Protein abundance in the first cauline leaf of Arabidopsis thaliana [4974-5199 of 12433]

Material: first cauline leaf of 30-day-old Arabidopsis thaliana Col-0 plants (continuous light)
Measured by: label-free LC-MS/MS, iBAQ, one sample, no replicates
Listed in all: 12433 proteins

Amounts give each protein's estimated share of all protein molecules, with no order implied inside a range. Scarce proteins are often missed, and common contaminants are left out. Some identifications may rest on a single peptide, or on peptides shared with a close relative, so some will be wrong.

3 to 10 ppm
{"gene": "AAAS", "accession": "Q8GWR1", "protein": "Aladin"}
{"gene": "ACS10", "accession": "Q9LQ10", "protein": "Probable aminotransferase ACS10"}
{"gene": "ADF6", "accession": "Q9ZSK2", "protein": "Actin-depolymerizing factor 6"}
{"gene": "ADT1", "accession": "Q9SA96", "protein": "Arogenate dehydratase/prephenate dehydratase 1, chloroplastic"}
{"gene": "ALKBH1D", "accession": "F4KAV2", "protein": "DNA N(6)-methyladenine demethylase ALKBH1D"}
{"gene": "ALMT5", "accession": "Q93Z29", "protein": "Aluminum-activated malate transporter 5"}
{"gene": "AMT2", "accession": "Q9M6N7", "protein": "Ammonium transporter 2"}
{"gene": "ANTR4", "accession": "Q66GI9", "protein": "Probable anion transporter 4, chloroplastic"}
{"gene": "ARAD1", "accession": "Q6DBG8", "protein": "Probable arabinosyltransferase ARAD1"}
{"gene": "ARP3", "accession": "Q9SAF1", "protein": "Actin-related protein 3"}
{"gene": "At1g02770", "accession": "Q9SRX1", "protein": "UPF0725 protein At1g02770"}
{"gene": "At1g03210", "accession": "AT1G03210", "protein": "Uncharacterized protein"}
{"gene": "At1g03280", "accession": "AT1G03280", "protein": "TFIIE-alpha 1"}
{"gene": "At1g05720", "accession": "AT1G05720", "protein": "Selenoprotein F"}
{"gene": "At1g09160", "accession": "O80492", "protein": "Probable protein phosphatase 2C 5"}
{"gene": "At1g10640", "accession": "AT1G10640", "protein": "Polygalacturonase"}
{"gene": "At1g11330", "accession": "Q9SXB8", "protein": "G-type lectin S-receptor-like serine/threonine-protein kinase At1g11330"}
{"gene": "At1g11440", "accession": "AT1G11440", "protein": "At1g11440"}
{"gene": "At1g14310", "accession": "AT1G14310", "protein": "F14L17.7 protein"}
{"gene": "At1g15200", "accession": "AT1G15200", "protein": "Pinin/SDK/MemA protein domain-containing protein"}
{"gene": "At1g16700", "accession": "Q9FX83", "protein": "NADH dehydrogenase [ubiquinone] iron-sulfur protein 8-B, mitochondrial"}
{"gene": "At1g16960", "accession": "AT1G16960", "protein": "DC-UbP/UBTD2 N-terminal domain-containing protein"}
{"gene": "At1g19240", "accession": "AT1G19240", "protein": "T29M8.11"}
{"gene": "At1g23100", "accession": "AT1G23100", "protein": "Protein groES"}
{"gene": "AT1G27540", "accession": "AT1G27540", "protein": ""}
{"gene": "At1g28540", "accession": "AT1G28540", "protein": "(thale cress) hypothetical protein"}
{"gene": "At1g31550", "accession": "Q9C857", "protein": "GDSL esterase/lipase At1g31550"}
{"gene": "At1g33680", "accession": "AT1G33680", "protein": "KH domain-containing protein"}
{"gene": "At1g33780", "accession": "AT1G33780", "protein": "Electron transporter, putative (DUF179)"}
{"gene": "AT1G42470", "accession": "AT1G42470", "protein": ""}
{"gene": "At1g65220", "accession": "AT1G65220", "protein": "W2 domain-containing protein"}
{"gene": "At1g65560", "accession": "AT1G65560", "protein": "Zinc-binding dehydrogenase family protein"}
{"gene": "At1g66070", "accession": "AT1G66070", "protein": "Eukaryotic translation initiation factor 3 subunit J"}
{"gene": "At1g66530", "accession": "Q9C713", "protein": "Arginine--tRNA ligase, cytoplasmic"}
{"gene": "At1g66900", "accession": "AT1G66900", "protein": "(thale cress) hypothetical protein"}
{"gene": "At1g67950", "accession": "AT1G67950", "protein": "RRM domain-containing protein"}
{"gene": "At1g72020", "accession": "AT1G72020", "protein": "TonB-dependent heme receptor A"}
{"gene": "At1g75790", "accession": "AT1G75790", "protein": "Sks18"}
{"gene": "At1g78010", "accession": "AT1G78010", "protein": "TrmE-type G domain-containing protein"}
{"gene": "At1g80640", "accession": "Q0V7T5", "protein": "Probable receptor-like protein kinase At1g80640"}
{"gene": "At2g02160", "accession": "Q9ZUM0", "protein": "Zinc finger CCCH domain-containing protein 17"}
{"gene": "At2g03640", "accession": "AT2G03640", "protein": "At2g03640"}
{"gene": "At2g04410", "accession": "AT2G04410", "protein": "RPM1-interacting protein 4 (RIN4) family protein"}
{"gene": "At2g19790", "accession": "O82201", "protein": "AP-4 complex subunit sigma"}
{"gene": "At2g20330", "accession": "AT2G20330", "protein": "At2g20330/F11A3.12"}
{"gene": "At2g21860", "accession": "AT2G21860", "protein": "At2g21860/F7D8.18"}
{"gene": "At2g23120", "accession": "AT2G23120", "protein": "Expressed protein"}
{"gene": "At2g23200", "accession": "O22187", "protein": "Probable receptor-like protein kinase At2g23200"}
{"gene": "At2g27260", "accession": "AT2G27260", "protein": "(thale cress) hypothetical protein"}
{"gene": "At2g30270", "accession": "Q8GWL2", "protein": "Protein LURP-one-related 7"}
{"gene": "At2g33840", "accession": "Q8S9J2", "protein": "Tyrosine--tRNA ligase 1, cytoplasmic"}
{"gene": "At2g35605", "accession": "AT2G35605", "protein": "(thale cress) hypothetical protein"}
{"gene": "At2g37020", "accession": "AT2G37020", "protein": "Translin family protein"}
{"gene": "At2g37050", "accession": "AT2G37050", "protein": "Putative receptor-like protein kinase"}
{"gene": "At2g40090", "accession": "O04212", "protein": "Putative ABC1 protein At2g40090"}
{"gene": "At3g01430", "accession": "AT3G01430", "protein": "NHL domain protein"}
{"gene": "At3g02420", "accession": "AT3G02420", "protein": "AT3g02420/F16B3_5"}
{"gene": "At3g05500", "accession": "Q9MA63", "protein": "REF/SRPP-like protein At3g05500"}
{"gene": "At3g09860", "accession": "AT3G09860", "protein": "Uncharacterized protein"}
{"gene": "At3g10210", "accession": "AT3G10210", "protein": "(thale cress) hypothetical protein"}
{"gene": "At3g13510", "accession": "AT3G13510", "protein": "(thale cress) hypothetical protein"}
{"gene": "At3g18790", "accession": "AT3G18790", "protein": "(thale cress) hypothetical protein"}
{"gene": "At3g21215", "accession": "AT3G21215", "protein": "RRM domain-containing protein"}
{"gene": "At3g24570", "accession": "AT3G24570", "protein": "Peroxisomal membrane 22 kDa (Mpv17/PMP22) family protein"}
{"gene": "At3g26560", "accession": "Q38953", "protein": "Probable pre-mRNA-splicing factor ATP-dependent RNA helicase DEAH5"}
{"gene": "At3g51100", "accession": "AT3G51100", "protein": "Altered inheritance of mitochondria protein"}
{"gene": "At3g52390", "accession": "AT3G52390", "protein": "At3g52390"}
{"gene": "At3g52640/At3g52650", "accession": "Q8GUM5", "protein": "Nicastrin"}
{"gene": "At3g53390", "accession": "AT3G53390", "protein": "Transducin/WD40 repeat-like superfamily protein"}
{"gene": "At3g57790", "accession": "AT3G57790", "protein": "Pectin lyase-like superfamily protein"}
{"gene": "At3g58600", "accession": "AT3G58600", "protein": "Adaptin ear-binding coat-associated protein 1 NECAP-1"}
{"gene": "At4g00560", "accession": "AT4G00560", "protein": "NAD(P)-binding Rossmann-fold superfamily protein"}
{"gene": "At4g05540", "accession": "AT4G05540", "protein": "P-loop containing nucleoside triphosphate hydrolases superfamily protein"}
{"gene": "At4g06599", "accession": "Q8W3M6", "protein": "Ubiquitin-like domain-containing CTD phosphatase"}
{"gene": "At4g13400", "accession": "AT4G13400", "protein": "Uncharacterized protein AT4g13400"}
{"gene": "AT4G16330", "accession": "AT4G16330", "protein": ""}
{"gene": "At4g22530", "accession": "AT4G22530", "protein": "S-adenosyl-L-methionine-dependent methyltransferases superfamily protein"}
{"gene": "At4g27020", "accession": "AT4G27020", "protein": "AT4g27020/F10M23_360"}
{"gene": "At4g28550", "accession": "AT4G28550", "protein": "Ypt/Rab-GAP domain of gyp1p superfamily protein"}
{"gene": "At4g29360", "accession": "Q8VYE5", "protein": "Glucan endo-1,3-beta-glucosidase 12"}
{"gene": "At4g30845", "accession": "AT4G30845", "protein": "(thale cress) hypothetical protein"}
{"gene": "At4g35320", "accession": "AT4G35320", "protein": "(thale cress) hypothetical protein"}
{"gene": "At4g38760", "accession": "AT4G38760", "protein": "Uncharacterized protein AT4g38760"}
{"gene": "AT4G39040", "accession": "AT4G39040", "protein": ""}
{"gene": "At5g02740", "accession": "AT5G02740", "protein": "Uncharacterized protein At5g02740"}
{"gene": "At5g06770", "accession": "Q9FG30", "protein": "Zinc finger CCCH domain-containing protein 52"}
{"gene": "At5g07360", "accession": "AT5G07360", "protein": "Amidase family protein"}
{"gene": "At5g16210", "accession": "AT5G16210", "protein": "AT5g16210/T21H19_130"}
{"gene": "AT5G17440", "accession": "AT5G17440", "protein": ""}
{"gene": "At5g18430", "accession": "Q5PNZ0", "protein": "GDSL esterase/lipase At5g18430"}
{"gene": "At5g18800", "accession": "Q8LGE7", "protein": "NADH dehydrogenase [ubiquinone] 1 alpha subcomplex subunit 8-B"}
{"gene": "At5g19230", "accession": "Q8GUL8", "protein": "Uncharacterized GPI-anchored protein At5g19230"}
{"gene": "At5g19680", "accession": "Q84WJ9", "protein": "Protein phosphatase 1 regulatory inhibitor subunit PPP1R7 homolog"}
{"gene": "At5g20160", "accession": "AT5G20160", "protein": "H/ACA ribonucleoprotein complex subunit 2"}
{"gene": "At5g25070", "accession": "AT5G25070", "protein": "Neurofilament light protein"}
{"gene": "AT5G35430", "accession": "AT5G35430", "protein": ""}
{"gene": "At5g38640", "accession": "AT5G38640", "protein": "Translation initiation factor eIF2B subunit delta"}
{"gene": "AT5G43100", "accession": "AT5G43100", "protein": ""}
{"gene": "AT5G45500", "accession": "AT5G45500", "protein": ""}
{"gene": "At5g47310", "accession": "AT5G47310", "protein": "(thale cress) hypothetical protein"}
{"gene": "At5g52580", "accession": "AT5G52580", "protein": "TBC1 domain family member 15"}
{"gene": "At5g56730", "accession": "Q9FJT9", "protein": "Zinc protease PQQL-like"}
{"gene": "At5g57950", "accession": "AT5G57950", "protein": "PDZ domain-containing protein"}
{"gene": "At5g59670", "accession": "Q9FN94", "protein": "Receptor-like protein kinase At5g59670"}
{"gene": "AT5G59840", "accession": "AT5G59840", "protein": ""}
{"gene": "AT5G64670", "accession": "AT5G64670", "protein": ""}
{"gene": "At5g66150", "accession": "Q9FKW9", "protein": "Probable alpha-mannosidase At5g66150"}
{"gene": "AUX1", "accession": "Q96247", "protein": "Auxin transporter protein 1"}
{"gene": "AXL1", "accession": "Q9ZV69", "protein": "NEDD8-activating enzyme E1 regulatory subunit AXL"}
{"gene": "B''ALPHA", "accession": "Q9XGR4", "protein": "Serine/threonine protein phosphatase 2A regulatory subunit B''alpha"}
{"gene": "BGAL15", "accession": "Q9C6W4", "protein": "Beta-galactosidase 15"}
{"gene": "BGAL5", "accession": "Q9MAJ7", "protein": "Beta-galactosidase 5"}
{"gene": "BGLU33", "accession": "O48779", "protein": "Beta-glucosidase 33"}
{"gene": "BUB3.1", "accession": "Q9LJN8", "protein": "Mitotic checkpoint protein BUB3.1"}
{"gene": "CALS12", "accession": "Q9ZT82", "protein": "Callose synthase 12"}
{"gene": "CAMTA5", "accession": "O23463", "protein": "Calmodulin-binding transcription activator 5"}
{"gene": "CAR11", "accession": "Q9FIK8", "protein": "Protein C2-DOMAIN ABA-RELATED 11"}
{"gene": "CBP20", "accession": "Q9XFD1", "protein": "Nuclear cap-binding protein subunit 2"}
{"gene": "CCR4-2", "accession": "Q9M2F8", "protein": "Carbon catabolite repressor protein 4 homolog 2"}
{"gene": "CDKF-1", "accession": "O80345", "protein": "Cyclin-dependent kinase F-1"}
{"gene": "CDS2", "accession": "O49639", "protein": "Phosphatidate cytidylyltransferase 2"}
{"gene": "CER26L", "accession": "Q9LIS1", "protein": "Protein ECERIFERUM 26-like"}
{"gene": "CHMP1A", "accession": "Q8LE58", "protein": "ESCRT-related protein CHMP1A"}
{"gene": "CID4", "accession": "Q94AM9", "protein": "Polyadenylate-binding protein-interacting protein 4"}
{"gene": "CLC-G", "accession": "P60300", "protein": "Putative chloride channel-like protein CLC-g"}
{"gene": "CML20", "accession": "O82659", "protein": "Probable calcium-binding protein CML20"}
{"gene": "COQ3", "accession": "O49354", "protein": "Ubiquinone biosynthesis O-methyltransferase, mitochondrial"}
{"gene": "CPK28", "accession": "Q9FKW4", "protein": "Calcium-dependent protein kinase 28"}
{"gene": "CPK4", "accession": "Q38869", "protein": "Calcium-dependent protein kinase 4"}
{"gene": "CPSF160", "accession": "Q9FGR0", "protein": "Cleavage and polyadenylation specificity factor subunit 1"}
{"gene": "CRP1", "accession": "Q8L844", "protein": "Pentatricopeptide repeat-containing protein At5g42310, chloroplastic"}
{"gene": "DDL", "accession": "Q8W4D8", "protein": "FHA domain-containing protein DDL"}
{"gene": "DGD2", "accession": "Q8W1S1", "protein": "Digalactosyldiacylglycerol synthase 2, chloroplastic"}
{"gene": "DHAPRD", "accession": "Q9SCX9", "protein": "Glycerol-3-phosphate dehydrogenase [NAD(+)] 1, chloroplastic"}
{"gene": "DHFS", "accession": "F4JYE9", "protein": "Dihydrofolate synthetase"}
{"gene": "DIR1", "accession": "Q8W453", "protein": "Putative lipid-transfer protein DIR1"}
{"gene": "DIR21", "accession": "Q9SS03", "protein": "Dirigent protein 21"}
{"gene": "DOT2", "accession": "Q9LFE0", "protein": "SART-1 family protein DOT2"}
{"gene": "DXO1", "accession": "Q8RY73", "protein": "NAD-capped RNA hydrolase DXO1"}
{"gene": "ECI3", "accession": "O23300", "protein": "Enoyl-CoA delta isomerase 3"}
{"gene": "EFR", "accession": "C0LGT6", "protein": "LRR receptor-like serine/threonine-protein kinase EFR"}
{"gene": "ELP4", "accession": "Q9C778", "protein": "Elongator complex protein 4"}
{"gene": "EXL5", "accession": "Q9SII5", "protein": "Protein EXORDIUM-like 5"}
{"gene": "EXPA13", "accession": "Q9M9P0", "protein": "Expansin-A13"}
{"gene": "F3H", "accession": "Q9S818", "protein": "Naringenin,2-oxoglutarate 3-dioxygenase"}
{"gene": "FIP37", "accession": "Q9ZSZ8", "protein": "FKBP12-interacting protein of 37 kDa"}
{"gene": "GAMMACAL2", "accession": "Q9SMN1", "protein": "Gamma carbonic anhydrase-like 2, mitochondrial"}
{"gene": "GGH1", "accession": "Q9SYL6", "protein": "Gamma-glutamyl hydrolase 1"}
{"gene": "GGPPS9", "accession": "Q9LUE1", "protein": "Geranylgeranyl pyrophosphate synthase 9, chloroplastic"}
{"gene": "GLCNAC1PUT2", "accession": "O64765", "protein": "UDP-N-acetylglucosamine diphosphorylase 2"}
{"gene": "GRH1", "accession": "Q9ZR12", "protein": "GRR1-like protein 1"}
{"gene": "GTE4", "accession": "Q9LNC4", "protein": "Transcription factor GTE4"}
{"gene": "HCF107", "accession": "Q8RWG2", "protein": "Protein high chlorophyll fluorescent 107"}
{"gene": "IQD2", "accession": "Q93ZH7", "protein": "Protein IQ-DOMAIN 2"}
{"gene": "KPHMT2", "accession": "Q9M315", "protein": "3-methyl-2-oxobutanoate hydroxymethyltransferase 2, mitochondrial"}
{"gene": "LECRKS1", "accession": "Q9M9E0", "protein": "L-type lectin-domain containing receptor kinase S.1"}
{"gene": "LOX6", "accession": "Q9CAG3", "protein": "Lipoxygenase 6, chloroplastic"}
{"gene": "LTPG14", "accession": "O64865", "protein": "Non-specific lipid transfer protein GPI-anchored 14"}
{"gene": "LURP1", "accession": "Q9ZQR8", "protein": "Protein LURP1"}
{"gene": "LWD1", "accession": "Q9LPV9", "protein": "WD repeat-containing protein LWD1"}
{"gene": "MAP65-6", "accession": "Q9SIS3", "protein": "65-kDa microtubule-associated protein 6"}
{"gene": "MAP70.1", "accession": "Q9C9X0", "protein": "Microtubule-associated protein 70-1"}
{"gene": "MNS2", "accession": "Q8H116", "protein": "Mannosyl-oligosaccharide 1,2-alpha-mannosidase MNS2"}
{"gene": "MPK12", "accession": "Q8GYQ5", "protein": "Mitogen-activated protein kinase 12"}
{"gene": "NUDT15", "accession": "Q8GYB1", "protein": "Nudix hydrolase 15, mitochondrial"}
{"gene": "NUP205", "accession": "F4KBW6", "protein": "Nuclear pore complex protein NUP205"}
{"gene": "PATL6", "accession": "Q9SCU1", "protein": "Patellin-6"}
{"gene": "PATROL1", "accession": "Q8RX56", "protein": "Protein unc-13 homolog"}
{"gene": "PBL19", "accession": "Q9LTC0", "protein": "Probable serine/threonine-protein kinase PBL19"}
{"gene": "PCNA2", "accession": "Q9ZW35", "protein": "Proliferating cell nuclear antigen 2"}
{"gene": "PER63", "accession": "Q9FL16", "protein": "Peroxidase 63"}
{"gene": "PFD5", "accession": "P57742", "protein": "Prefoldin subunit 5"}
{"gene": "PFD6", "accession": "Q2HIK4", "protein": "Prefoldin subunit 6"}
{"gene": "PFK6", "accession": "Q9M076", "protein": "ATP-dependent 6-phosphofructokinase 6"}
{"gene": "PHOX4", "accession": "F4JTI1", "protein": "Protein PHOX4"}
{"gene": "PLA2-ALPHA", "accession": "Q8S8N6", "protein": "Phospholipase A2-alpha"}
{"gene": "PMEI11", "accession": "Q9STY5", "protein": "Pectinesterase inhibitor 11"}
{"gene": "PP2A5", "accession": "O04951", "protein": "Serine/threonine-protein phosphatase PP2A-5 catalytic subunit"}
{"gene": "PREP2", "accession": "Q8VY06", "protein": "Presequence protease 2, chloroplastic/mitochondrial"}
{"gene": "PRP31", "accession": "Q8RXN6", "protein": "U4/U6 small nuclear ribonucleoprotein Prp31 homolog"}
{"gene": "PRP4", "accession": "Q9T0I5", "protein": "Proline-rich protein 4"}
{"gene": "QUA2", "accession": "Q9C9Q8", "protein": "Probable pectin methyltransferase QUA2"}
{"gene": "RABA4B", "accession": "Q9SMQ6", "protein": "Ras-related protein RABA4b"}
{"gene": "RAD23A", "accession": "Q84L32", "protein": "Probable ubiquitin receptor RAD23a"}
{"gene": "RBP47B", "accession": "Q0WW84", "protein": "Polyadenylate-binding protein RBP47B"}
{"gene": "RDM16", "accession": "Q9C7E7", "protein": "Protein RDM16"}
{"gene": "RGTB1", "accession": "Q84J75", "protein": "Geranylgeranyl transferase type-2 subunit beta 1"}
{"gene": "RH22", "accession": "Q944S1", "protein": "DEAD-box ATP-dependent RNA helicase 22"}
{"gene": "RH52", "accession": "Q9M2F9", "protein": "DEAD-box ATP-dependent RNA helicase 52"}
{"gene": "RNR2A", "accession": "P50651", "protein": "Ribonucleoside-diphosphate reductase small chain A"}
{"gene": "ROPGAP7", "accession": "Q8RWQ4", "protein": "Rho GTPase-activating protein 7"}
{"gene": "RPA2A", "accession": "Q9ZQ19", "protein": "Replication protein A 32 kDa subunit A"}
{"gene": "RPL2-N", "accession": "P93311", "protein": "Large ribosomal subunit protein uL2mz, N-terminal part"}
{"gene": "RPN2B", "accession": "Q9MAT0", "protein": "26S proteasome non-ATPase regulatory subunit 1 homolog B"}
{"gene": "RPS19", "accession": "P39697", "protein": "Small ribosomal subunit protein uS19m"}
{"gene": "RPS7", "accession": "P92557", "protein": "Small ribosomal subunit protein uS7m"}
{"gene": "RS2Z33", "accession": "Q8VYA5", "protein": "Serine/arginine-rich splicing factor RS2Z33"}
{"gene": "RS31", "accession": "P92964", "protein": "Serine/arginine-rich splicing factor RS31"}
{"gene": "RZ1C", "accession": "Q8RWN5", "protein": "Glycine-rich RNA-binding protein RZ1C"}
{"gene": "SAC6", "accession": "Q7X911", "protein": "Phosphoinositide phosphatase SAC6"}
{"gene": "SAC8", "accession": "Q96328", "protein": "Phosphoinositide phosphatase SAC8"}
{"gene": "SCL33", "accession": "Q9SEU4", "protein": "Serine/arginine-rich SC35-like splicing factor SCL33"}
{"gene": "SEI1", "accession": "Q9FFD9", "protein": "Seipin-1"}
{"gene": "SH3P3", "accession": "Q8L7W0", "protein": "SH3 domain-containing protein 3"}
{"gene": "SLP2", "accession": "Q944L7", "protein": "Shewanella-like protein phosphatase 2"}
{"gene": "SMT3", "accession": "Q94JS4", "protein": "24-methylenesterol C-methyltransferase 3"}
{"gene": "SQS1", "accession": "P53799", "protein": "Squalene synthase 1"}
{"gene": "SRK2B", "accession": "Q9C958", "protein": "Serine/threonine-protein kinase SRK2B"}
{"gene": "SRP14", "accession": "O04421", "protein": "Signal recognition particle 14 kDa protein"}
{"gene": "SYP32", "accession": "Q9LK09", "protein": "Syntaxin-32"}
{"gene": "TENA_E", "accession": "Q9ASY9", "protein": "Bifunctional TENA-E protein"}
{"gene": "TMK1", "accession": "P43298", "protein": "Receptor protein kinase TMK1"}
{"gene": "TMN4", "accession": "Q9FHT4", "protein": "Transmembrane 9 superfamily member 4"}
{"gene": "TOR", "accession": "Q9FR53", "protein": "Serine/threonine-protein kinase TOR"}
{"gene": "TPS1", "accession": "Q9SYM4", "protein": "Alpha,alpha-trehalose-phosphate synthase [UDP-forming] 1"}
{"gene": "TRM112B", "accession": "Q9C9R3", "protein": "Multifunctional methyltransferase subunit TRM112 homolog B"}
{"gene": "UBC28", "accession": "Q94F47", "protein": "Ubiquitin-conjugating enzyme E2 28"}
{"gene": "UBL5", "accession": "Q9FGZ9", "protein": "Ubiquitin-like protein 5"}
{"gene": "UEV1A", "accession": "Q93YP0", "protein": "Ubiquitin-conjugating enzyme E2 variant 1A"}
{"gene": "UKL2", "accession": "Q9LK34", "protein": "Uridine/cytidine kinase UKL1, chloroplastic"}
{"gene": "VAMP724", "accession": "O23429", "protein": "Vesicle-associated membrane protein 724"}
{"gene": "VPS9A", "accession": "Q9LT31", "protein": "Vacuolar protein sorting-associated protein 9A"}
{"gene": "VSR3", "accession": "O80977", "protein": "Vacuolar-sorting receptor 3"}
{"gene": "WDL4", "accession": "Q9SJ62", "protein": "Protein WVD2-like 4"}
{"gene": "XDH1", "accession": "Q8GUQ8", "protein": "Xanthine dehydrogenase 1"}
{"gene": "XYN3", "accession": "F4JG10", "protein": "Endo-1,4-beta-xylanase 3"}